Title: Positive-mode metabolite levels across 20 days of Huang Suan fermentation

Huang Suan is made by spontaneously fermenting young rapeseed pods with Allium chrysanthum and added baijiu at 20 °C. Lactic acid bacteria come to dominate and acidify the mix. Separate bottles were sampled at days 0, 5, 10, 15 and 20 and profiled by untargeted reversed-phase LC-MS in positive ion mode.

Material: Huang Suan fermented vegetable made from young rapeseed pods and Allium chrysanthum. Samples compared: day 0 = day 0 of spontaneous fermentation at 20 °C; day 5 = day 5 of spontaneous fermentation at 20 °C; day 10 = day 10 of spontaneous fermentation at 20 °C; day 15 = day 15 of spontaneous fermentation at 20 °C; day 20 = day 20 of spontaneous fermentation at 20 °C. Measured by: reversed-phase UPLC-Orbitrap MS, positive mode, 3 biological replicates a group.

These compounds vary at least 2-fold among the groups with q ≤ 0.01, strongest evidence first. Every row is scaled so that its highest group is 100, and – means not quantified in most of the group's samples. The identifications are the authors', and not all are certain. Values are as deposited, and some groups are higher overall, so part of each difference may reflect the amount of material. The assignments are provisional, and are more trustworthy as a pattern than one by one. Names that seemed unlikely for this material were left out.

{"name": "Guanosine", "day 0": 100, "day 5": 2, "day 10": "<1", "day 15": "<1", "day 20": "<1"}
{"name": "Tyramine", "day 0": 1, "day 5": 56, "day 10": 99, "day 15": 93, "day 20": 100}
{"name": "Adenosine", "day 0": 100, "day 5": 8, "day 10": 3, "day 15": 2, "day 20": 2}
{"name": "Astragalin", "day 0": 100, "day 5": 15, "day 10": 7, "day 15": 8, "day 20": 3}
{"name": "Tyrosine", "day 0": 72, "day 5": 100, "day 10": 3, "day 15": 4, "day 20": 3}
{"name": "Trp-Ser", "day 0": 4, "day 5": 100, "day 10": 76, "day 15": 79, "day 20": 74}
{"name": "Tyr-Gly", "day 0": 8, "day 5": 100, "day 10": 79, "day 15": 91, "day 20": 77}
{"name": "5'-Methylthioadenosine", "day 0": 100, "day 5": 20, "day 10": 10, "day 15": 6, "day 20": 6}
{"name": "Cytidine", "day 0": 100, "day 5": 4, "day 10": 3, "day 15": 3, "day 20": 2}
{"name": "Glu-Leu", "day 0": 100, "day 5": 37, "day 10": 11, "day 15": 25, "day 20": 19}
{"name": "Trp-Thr", "day 0": 12, "day 5": 93, "day 10": 91, "day 15": 100, "day 20": 97}
{"name": "Phenethylamine", "day 0": 12, "day 5": 38, "day 10": 86, "day 15": 89, "day 20": 100}
{"name": "Val-Pro", "day 0": 2, "day 5": 62, "day 10": 100, "day 15": 75, "day 20": 86}
{"name": "Met-Trp", "day 0": 8, "day 5": 63, "day 10": 76, "day 15": 100, "day 20": 85}
{"name": "Kaempferol 3-glucosyl-(1->2)-gentiobioside", "day 0": 100, "day 5": 12, "day 10": "<1", "day 15": 7, "day 20": 10}
{"name": "Ile-Asp", "day 0": 13, "day 5": 81, "day 10": 82, "day 15": 100, "day 20": 96}
{"name": "Kaempferol 3-sophoroside", "day 0": 100, "day 5": 49, "day 10": 9, "day 15": 9, "day 20": 7}
{"name": "Glutamine", "day 0": 100, "day 5": 13, "day 10": 13, "day 15": 11, "day 20": 6}
{"name": "Adenine", "day 0": 100, "day 5": 21, "day 10": 12, "day 15": 18, "day 20": 18}
{"name": "Methionine", "day 0": 16, "day 5": 97, "day 10": 95, "day 15": 100, "day 20": 98}
{"name": "Tyr-Thr", "day 0": 13, "day 5": 75, "day 10": 83, "day 15": 100, "day 20": 93}
{"name": "Ile-Val", "day 0": 16, "day 5": 68, "day 10": 87, "day 15": 100, "day 20": 95}
{"name": "Ile-Gln", "day 0": 6, "day 5": 56, "day 10": 64, "day 15": 64, "day 20": 100}
{"name": "Leu-Trp", "day 0": 18, "day 5": 84, "day 10": 100, "day 15": 95, "day 20": 98}
{"name": "Sucrose", "day 0": 100, "day 5": 18, "day 10": 3, "day 15": 2, "day 20": 3}
{"name": "Ascorbigen", "day 0": 18, "day 5": 100, "day 10": 81, "day 15": 53, "day 20": 44}
{"name": "Trp-Tyr", "day 0": 16, "day 5": 76, "day 10": 97, "day 15": 93, "day 20": 100}
{"name": "LPE 18:3", "day 0": 100, "day 5": 6, "day 10": 4, "day 15": 5, "day 20": 2}
{"name": "Ile-Thr", "day 0": 16, "day 5": 65, "day 10": 79, "day 15": 100, "day 20": 89}
{"name": "Lys-Trp", "day 0": 10, "day 5": 99, "day 10": 91, "day 15": 100, "day 20": 92}
{"name": "Ser-Phe", "day 0": 100, "day 5": 21, "day 10": 19, "day 15": 41, "day 20": 38}
{"name": "Ser-Pro", "day 0": 13, "day 5": 94, "day 10": 82, "day 15": 81, "day 20": 100}
{"name": "Ile-Arg", "day 0": 18, "day 5": 58, "day 10": 78, "day 15": 100, "day 20": 94}
{"name": "Ser-Ile", "day 0": 100, "day 5": 13, "day 10": 5, "day 15": 30, "day 20": 22}
{"name": "Trp-Ala", "day 0": 22, "day 5": 100, "day 10": 72, "day 15": 83, "day 20": 85}
{"name": "Guanine", "day 0": 100, "day 5": 18, "day 10": 23, "day 15": 22, "day 20": 23}
{"name": "Ornithine", "day 0": 21, "day 5": 33, "day 10": 100, "day 15": 71, "day 20": 90}
{"name": "Trp-Phe", "day 0": 25, "day 5": 79, "day 10": 79, "day 15": 100, "day 20": 100}
{"name": "Ile-Pro", "day 0": 7, "day 5": 93, "day 10": 72, "day 15": 100, "day 20": 100}
{"name": "Ile-Ala", "day 0": 23, "day 5": 60, "day 10": 80, "day 15": 98, "day 20": 100}
{"name": "Betaine", "day 0": 100, "day 5": 30, "day 10": 44, "day 15": 41, "day 20": 42}
{"name": "Ala-Phe", "day 0": 100, "day 5": 39, "day 10": 33, "day 15": 78, "day 20": 73}
{"name": "Glu-Ile", "day 0": 100, "day 5": 39, "day 10": 5, "day 15": 24, "day 20": 18}
{"name": "LPC 18:1", "day 0": 100, "day 5": 36, "day 10": 50, "day 15": 56, "day 20": 30}
{"name": "Ile-Asn", "day 0": 25, "day 5": 100, "day 10": 70, "day 15": 89, "day 20": 70}
{"name": "Trp-Pro", "day 0": 12, "day 5": 100, "day 10": 84, "day 15": 82, "day 20": 76}
{"name": "Ala-Leu", "day 0": 100, "day 5": 38, "day 10": 35, "day 15": 74, "day 20": 67}
{"name": "Thr-Tyr", "day 0": 37, "day 5": 28, "day 10": 73, "day 15": 100, "day 20": 93}
{"name": "Kynurenine", "day 0": 11, "day 5": 45, "day 10": 63, "day 15": 61, "day 20": 100}
{"name": "Sulforaphane", "day 0": 100, "day 5": 8, "day 10": 77, "day 15": 9, "day 20": 11}
{"name": "Tyr-Glu", "day 0": 43, "day 5": 100, "day 10": 28, "day 15": 78, "day 20": 57}
{"name": "Citrulline", "day 0": 9, "day 5": 85, "day 10": 95, "day 15": 27, "day 20": 100}
{"name": "Serine", "day 0": 30, "day 5": 97, "day 10": 100, "day 15": 97, "day 20": 94}
{"name": "Ser-Val", "day 0": 100, "day 5": 35, "day 10": 32, "day 15": 57, "day 20": 48}
{"name": "Thr-Phe", "day 0": 64, "day 5": 28, "day 10": 37, "day 15": 100, "day 20": 90}
{"name": "PE 16:0_18:2", "day 0": 41, "day 5": 30, "day 10": 26, "day 15": 100, "day 20": 43}

Nucleosides (guanosine, adenosine, cytidine), sucrose, glutamine and kaempferol glycosides peak at day 0 and are mostly gone by day 5 (kaempferol 3-sophoroside only by day 10). Tyramine and phenethylamine, amines that bacteria form by decarboxylating tyrosine and phenylalanine, rise through fermentation, while tyrosine itself is nearly depleted from day 10 onward. Many dipeptides increase after day 0, consistent with breakdown of proteins during fermentation.